Phospholipid species detected in cultured human foreskin fibroblasts, mock- or HCMV-infected (negative-mode lipidomics)

Confluent human foreskin fibroblasts were moved to serum-free medium and then mock-infected or infected with human cytomegalovirus strain AD169, either wild-type or a mutant lacking the UL37x1 gene. Lipids were extracted from the cells at 72 hours and identified by reversed-phase liquid chromatography with tandem mass spectrometry in negative ion mode. The viral protein pUL37x1 sits in mitochondria and the endoplasmic reticulum and controls calcium release from the ER, and HCMV infection is known to boost fatty acid elongation and lipid synthesis. This list covers all conditions together and gives names only, without amounts.

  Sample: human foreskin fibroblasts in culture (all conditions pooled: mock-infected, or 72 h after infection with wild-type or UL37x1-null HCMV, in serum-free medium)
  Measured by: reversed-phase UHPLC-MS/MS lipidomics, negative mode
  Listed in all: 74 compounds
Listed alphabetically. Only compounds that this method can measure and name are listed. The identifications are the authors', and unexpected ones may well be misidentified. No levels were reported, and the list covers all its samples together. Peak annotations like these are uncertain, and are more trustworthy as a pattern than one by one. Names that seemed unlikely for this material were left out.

PC 28:0; PC 28:1; PC 30:0; PC 30:1; PC 30:2; PC 32:0; PC 32:1; PC 32:2; PC 34:0; PC 34:1; PC 34:2; PC 34:3; PC 36:2.
PC 36:3; PC 36:4; PC 36:5; PC 38:1; PC 38:2; PC 38:3; PC 38:5; PC 38:6; PC 40:0; PC 42:0; PC 42:1; PC 42:3; PC 42:4.
PC 42:5; PC 42:6; PC 42:7; PC 44:0; PC 44:1; PC 44:2; PC 44:3; PC 46:1; PC 46:2; PE 32:0; PE 34:1; PE 36:1; PE 36:2.
PE 36:3; PE 36:4; PE 38:1; PE 38:3; PE 38:4; PE 38:5; PE 38:6; PE 40:1; PE 40:5; PE 40:7; PG 36:2; PG 38:4; PI 36:4.
PI 38:3; PI 38:4; PI 38:5; PI 40:4; PI 40:6; PS 34:1; PS 34:2; PS 36:1; PS 36:2; PS 36:3; PS 38:1; PS 38:2; PS 38:3.
PS 38:4; PS 38:5; PS 38:6; PS 40:3; PS 40:4; PS 40:5; PS 40:6; PS 42:1; PS 42:2.

Every species listed is a glycerophospholipid, spanning phosphatidylcholine, ethanolamine, inositol, serine and glycerol classes. Several phosphatidylcholines have 42 to 46 total acyl carbons, a size that implies at least one very-long-chain tail; such phospholipids are reported to rise during HCMV infection. Because infected and uninfected cells are pooled, a species on the list may come mainly from one condition.